# Lactobacillus xujianguonis HT111-2 in DSS-colitic mice: cecal metabolite changes

Female C57BL/6N mice with colitis induced by dextran sulfate sodium (DSS) were given Lactobacillus xujianguonis strain HT111-2, a lactic acid bacterium tested as a probiotic, or no bacteria. Cecal contents of the two groups were compared with a targeted MRM metabolite panel. DSS damages the colonic epithelium and shifts the microbiota, which alters how bile acids are processed in the gut.

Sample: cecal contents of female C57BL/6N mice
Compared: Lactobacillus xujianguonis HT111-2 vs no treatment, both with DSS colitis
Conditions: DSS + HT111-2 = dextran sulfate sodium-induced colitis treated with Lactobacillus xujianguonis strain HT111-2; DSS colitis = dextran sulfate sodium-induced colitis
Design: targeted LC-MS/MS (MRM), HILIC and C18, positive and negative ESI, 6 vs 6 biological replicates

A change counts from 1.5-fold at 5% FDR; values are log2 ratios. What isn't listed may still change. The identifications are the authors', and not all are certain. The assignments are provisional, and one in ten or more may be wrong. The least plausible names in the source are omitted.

Of 49 compounds tested, 11 were higher and 21 lower in “DSS + HT111-2” than in “DSS colitis”.

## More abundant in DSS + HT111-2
Pterin	+5.2, q=3e-05
Lithocholic acid	+4.6, q=0.004
Methylsuccinic acid	+3.1, q=5e-05
Glucosamine	+2.5, q=0.0002
Isolithocholic acid	+2.4, q=0.005
Arabinose	+2.3, q=0.002
Galactosamine	+1.3, q=0.02
Thiamine	+1.2, q=0.004
3-Methyladipic acid	+1.2, q=0.02
Nicotinic acid	+0.9, q=0.03
Pantothenic acid	+0.7, q=0.03

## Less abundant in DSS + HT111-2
Glycocholic acid	-10.4, q=3e-09
Taurocholic acid	-9.3, q=4e-10
Taurodeoxycholic acid	-9.1, q=6e-12
CAR 18:2	-7.7, q=2e-06
Tauro-beta-muricholic acid	-6.7, q=6e-08
3-Oxocholic acid	-4.3, q=3e-05
Cholic acid	-4.2, q=7e-06
Glycochenodeoxycholic acid	-4.0, q=0.0002
Ursodeoxycholic acid	-3.9, q=1e-06
7-Dehydrocholic acid	-3.6, q=6e-06
Hyocholic acid	-3.0, q=6e-06
CAR 18:0	-2.9, q=0.0006
Gluconic acid	-2.5, q=0.003
CMP	-2.5, q=0.003
Hyodeoxycholic acid	-2.3, q=0.0004
Gly-Tyr	-2.2, q=0.006
Threonine	-1.9, q=0.0007
Galacturonic acid	-1.9, q=0.01
Isoleucine	-1.7, q=0.001
Ribonic acid	-1.5, q=0.003
gamma-Glu-Met	-1.3, q=0.01

Conjugated bile acids, including glycocholic, taurocholic, taurodeoxycholic and tauro-beta-muricholic acid, are much lower with the strain, while lithocholic and isolithocholic acids are higher, consistent with restored bacterial bile acid transformation. The long-chain acylcarnitines CAR 18:2 and CAR 18:0 are also lower, possibly reflecting less host material from damaged mucosa.